# Imidazole-4-acetic acid

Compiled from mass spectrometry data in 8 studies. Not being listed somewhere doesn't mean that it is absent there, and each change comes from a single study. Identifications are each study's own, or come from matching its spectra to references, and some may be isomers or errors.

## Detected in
* urine (Homo sapiens) [2 studies]
* feces (Mus musculus) [2 studies]
* H1792 cells (Homo sapiens) [1 study]
* blood plasma (Mus musculus) [1 study]
* cecal contents (Rattus norvegicus) [1 study]
* feces (Rattus norvegicus) [1 study]